**Liver metabolites in mice fed fiber-enriched diets, a regular diet or a restricted feeding window (positive-mode LC-MS)**

Seven-week-old male C57BL/6J mice were fasted briefly and then given one of several diets for two weeks before their livers were collected for untargeted metabolomics. The control diet was the standard AIN-93G purified diet. Caloric restriction was imposed by giving the same diet only during a 2-hour window early in the night. The fiber diets replaced 30% of the macronutrients with either indigestible cellulose or fermentable inulin, each in an original and a modified formulation, and all were fed freely.

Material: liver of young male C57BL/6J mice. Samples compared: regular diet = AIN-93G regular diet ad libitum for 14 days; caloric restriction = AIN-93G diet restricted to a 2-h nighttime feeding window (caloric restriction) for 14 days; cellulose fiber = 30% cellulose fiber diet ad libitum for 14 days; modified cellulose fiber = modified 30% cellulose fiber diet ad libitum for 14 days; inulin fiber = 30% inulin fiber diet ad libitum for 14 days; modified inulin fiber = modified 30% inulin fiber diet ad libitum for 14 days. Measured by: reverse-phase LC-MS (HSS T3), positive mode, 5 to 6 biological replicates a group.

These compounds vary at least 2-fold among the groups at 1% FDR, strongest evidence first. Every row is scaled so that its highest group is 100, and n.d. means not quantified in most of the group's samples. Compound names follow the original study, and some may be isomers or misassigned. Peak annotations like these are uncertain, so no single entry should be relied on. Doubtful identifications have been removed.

DG 16:0_16:1: regular diet = 24, caloric restriction = 100, cellulose fiber = 26, modified cellulose fiber = 17, inulin fiber = 6, modified inulin fiber = 14; PC 16:0_16:1: regular diet = 40, caloric restriction = 100, cellulose fiber = 30, modified cellulose fiber = 29, inulin fiber = 14, modified inulin fiber = 26; Hypotaurine: regular diet = 36, caloric restriction = 100, cellulose fiber = 14, modified cellulose fiber = 75, inulin fiber = 34, modified inulin fiber = 25; DG 16:0_18:1: regular diet = 34, caloric restriction = 100, cellulose fiber = 48, modified cellulose fiber = 27, inulin fiber = 18, modified inulin fiber = 33; Lysine: regular diet = 26, caloric restriction = 49, cellulose fiber = 21, modified cellulose fiber = 100, inulin fiber = 48, modified inulin fiber = 25; PC 14:0_16:0: regular diet = 47, caloric restriction = 100, cellulose fiber = 58, modified cellulose fiber = 49, inulin fiber = 28, modified inulin fiber = 54; 4-Guanidinobutanoic acid: regular diet = 53, caloric restriction = 78, cellulose fiber = 31, modified cellulose fiber = 60, inulin fiber = 100, modified inulin fiber = 75; PA 18:0_18:2: regular diet = 71, caloric restriction = 100, cellulose fiber = 70, modified cellulose fiber = 35, inulin fiber = 30, modified inulin fiber = 55; LPE 16:1: regular diet = 47, caloric restriction = 100, cellulose fiber = 36, modified cellulose fiber = 54, inulin fiber = 23, modified inulin fiber = 52; NADP+: regular diet = 68, caloric restriction = 25, cellulose fiber = 77, modified cellulose fiber = 100, inulin fiber = 82, modified inulin fiber = 74; Putrescine: regular diet = 36, caloric restriction = 100, cellulose fiber = 25, modified cellulose fiber = 34, inulin fiber = 35, modified inulin fiber = 36; Uric acid: regular diet = 58, caloric restriction = 31, cellulose fiber = 63, modified cellulose fiber = 100, inulin fiber = 91, modified inulin fiber = 84; Pyridoxal 5'-phosphate: regular diet = 19, caloric restriction = 23, cellulose fiber = 54, modified cellulose fiber = 100, inulin fiber = 43, modified inulin fiber = 9; Saccharopine: regular diet = 54, caloric restriction = 69, cellulose fiber = 37, modified cellulose fiber = 100, inulin fiber = 63, modified inulin fiber = 50; EPA: regular diet = 30, caloric restriction = 70, cellulose fiber = 100, modified cellulose fiber = 27, inulin fiber = 19, modified inulin fiber = 48; Glycerophosphoethanolamine: regular diet = 62, caloric restriction = 100, cellulose fiber = 49, modified cellulose fiber = 44, inulin fiber = 38, modified inulin fiber = 52; gamma-Glu-Ala: regular diet = 67, caloric restriction = 70, cellulose fiber = 75, modified cellulose fiber = 36, inulin fiber = 100, modified inulin fiber = 89; CAR 18:0: regular diet = 46, caloric restriction = 36, cellulose fiber = 61, modified cellulose fiber = 76, inulin fiber = 66, modified inulin fiber = 100; PC 18:0_18:1: regular diet = 58, caloric restriction = 100, cellulose fiber = 96, modified cellulose fiber = 60, inulin fiber = 39, modified inulin fiber = 76; Glu-Thr: regular diet = 71, caloric restriction = 58, cellulose fiber = 54, modified cellulose fiber = 41, inulin fiber = 65, modified inulin fiber = 100; LPC 20:2: regular diet = 40, caloric restriction = 66, cellulose fiber = 70, modified cellulose fiber = 100, inulin fiber = 97, modified inulin fiber = 97; SM 18:2;O2/24:1: regular diet = 46, caloric restriction = 36, cellulose fiber = 100, modified cellulose fiber = 54, inulin fiber = 53, modified inulin fiber = 90; DG 16:0_18:3: regular diet = 69, caloric restriction = 100, cellulose fiber = 78, modified cellulose fiber = 77, inulin fiber = 40, modified inulin fiber = 75; MG 18:1: regular diet = 46, caloric restriction = 100, cellulose fiber = 61, modified cellulose fiber = 71, inulin fiber = 35, modified inulin fiber = 39; Taurocholic acid: regular diet = 66, caloric restriction = 47, cellulose fiber = 84, modified cellulose fiber = 100, inulin fiber = 92, modified inulin fiber = 98; N1-Methyl-2-pyridone-5-carboxamide: regular diet = 76, caloric restriction = 45, cellulose fiber = 54, modified cellulose fiber = 100, inulin fiber = 55, modified inulin fiber = 65; LPC 17:0: regular diet = 53, caloric restriction = 46, cellulose fiber = 87, modified cellulose fiber = 90, inulin fiber = 100, modified inulin fiber = 80; Xanthosine: regular diet = 66, caloric restriction = 39, cellulose fiber = 58, modified cellulose fiber = 100, inulin fiber = 65, modified inulin fiber = 55.
Phe-Phe: regular diet = 100, caloric restriction = 54, cellulose fiber = 64, modified cellulose fiber = 46, inulin fiber = 50, modified inulin fiber = 56; SM 18:2;O2/24:0: regular diet = 53, caloric restriction = 45, cellulose fiber = 100, modified cellulose fiber = 46, inulin fiber = 44, modified inulin fiber = 71; Gly-Thr: regular diet = 52, caloric restriction = 44, cellulose fiber = 57, modified cellulose fiber = 100, inulin fiber = 59, modified inulin fiber = 45.

Diacylglycerols and phosphatidylcholines carrying palmitate with palmitoleate or oleate (DG and PC 16:0_16:1, DG 16:0_18:1) peak under restricted feeding. Lysine, saccharopine, pyridoxal 5'-phosphate, uric acid and NADP+ peak on the modified cellulose diet. Restricted-fed mice ate only within a short window, so their fed state when the liver was taken may differ from that of freely fed mice.